== 6-keto-Prostaglandin F1alpha ==

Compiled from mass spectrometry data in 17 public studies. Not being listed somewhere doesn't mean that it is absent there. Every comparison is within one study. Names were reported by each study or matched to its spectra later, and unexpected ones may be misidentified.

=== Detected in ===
  lung (Mus musculus) — 2 studies
  blood plasma (Homo sapiens) — 1 study
  myometrium (Homo sapiens) — 1 study
  patient-derived xenograft tumor (Homo sapiens with Mus musculus) — 1 study
  glioblastoma xenograft (Homo sapiens with Mus musculus) — 1 study
  nasal mucus (Homo sapiens) — 1 study
  colorectum (Homo sapiens) — 1 study
  pancreas (Homo sapiens) — 1 study
  heart left ventricle (Mus musculus) — 1 study
  MSIE cells (Mus musculus) — 1 study
  microglia (Mus musculus) — 1 study
  colon (Mus musculus) — 1 study
  blood plasma (Mus musculus) — 1 study
  bronchoalveolar lavage fluid (Mus musculus) — 1 study
  placenta (Mus musculus) — 1 study
  bronchoalveolar lavage fluid (Mus musculus with Influenza A virus) — 1 study
  striatum (Mus musculus) — 1 study
  longissimus dorsi muscle (Ovis aries) — 1 study

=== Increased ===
  non-survivors vs survivors, at the start of CRRT, in blood plasma of patients with sepsis-associated acute kidney injury receiving continuous renal replacement therapy: 3.7x (n=21)
  non-survivors vs survivors, after 72 h of CRRT, in blood plasma of patients with sepsis-associated acute kidney injury receiving continuous renal replacement therapy: 4.4x (n=22)
  influenza PR8 infection (day 6) vs PBS mock, in bronchoalveolar lavage fluid of C57BL/6 mice: 5.8x (n=5)
  myocardial ischemia-reperfusion (infarct border zone) vs sham, in left ventricular myocardium of male C57BL/6J mice: 2.3x (n=8)

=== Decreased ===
  72 h of CRRT vs start of CRRT, in survivors, in blood plasma of patients with sepsis-associated acute kidney injury receiving continuous renal replacement therapy: 3.1x (n=21)
  72 h of CRRT vs start of CRRT, in non-survivors, in blood plasma of patients with sepsis-associated acute kidney injury receiving continuous renal replacement therapy: 2.7x (n=25)
  influenza X31 day 10 vs mock (PBS, day 13), in bronchoalveolar lavage fluid of C57BL/6 mice: 3.9x (n=4)